Metabolites of laser-microdissected xylem ray cells from aspen (Populus tremula) wood

Ray cells were isolated by laser capture microdissection from freeze-dried radial cryosections of wood from mature aspen trees. Rays are radial files of living parenchyma cells that store and move sugars and other compounds across the wood. The extracts were analysed by untargeted reversed-phase liquid chromatography–mass spectrometry in negative ion mode.

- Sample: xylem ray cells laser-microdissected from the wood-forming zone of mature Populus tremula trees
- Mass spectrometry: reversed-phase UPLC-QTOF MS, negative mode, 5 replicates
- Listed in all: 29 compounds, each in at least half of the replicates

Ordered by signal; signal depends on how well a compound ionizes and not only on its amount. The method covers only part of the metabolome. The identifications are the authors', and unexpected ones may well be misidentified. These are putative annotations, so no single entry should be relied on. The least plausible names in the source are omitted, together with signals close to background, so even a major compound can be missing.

- Sucrose
- Salicortin  detected in 4 of 5
- Pyroglutamic acid
- Tremulacin  detected in 4 of 5
- Malic acid
- Azelaic acid
- Salicyloylsalicin  detected in 4 of 5
- Galactose
- 4-Hydroxybenzoic acid
- Salicin  detected in 4 of 5
- Benzoic acid
- Sinapaldehyde
- Coniferyl aldehyde
- Syringic acid glucoside
- Coumaroylpopuloside
- Coumaroyl glucoside
- G(8-O-4)G(8-O-4)S(8-O-4)S'  detected in 3 of 5
- Vanillic acid glucoside
- HCH-tremulacin
- Catechin
- G(t8-O-4)S(8-O-4)S
- HCH-salicortin
- Feruloyl glucoside
- Caffeoylsalirepin
- Salicylic acid salicyl-6-hydroxy-2-cyclohexen-on-oyl ester  detected in 4 of 5
- Salirepin
- Tremuloidin  detected in 3 of 5
- Feruloylsalicyloylsalicin or 5-Hydroxyconiferyltremuloidin
- Proanthocyanidin

Sucrose heads the list, consistent with the storage role of ray parenchyma, and the salicinoid glycosides salicortin and tremulacin are also prominent. Pyroglutamic acid ranks high; it can form from glutamine or glutamate during extraction and analysis, so its level may not reflect the living cell. Monolignol-pathway aldehydes and small oligolignols are also detected.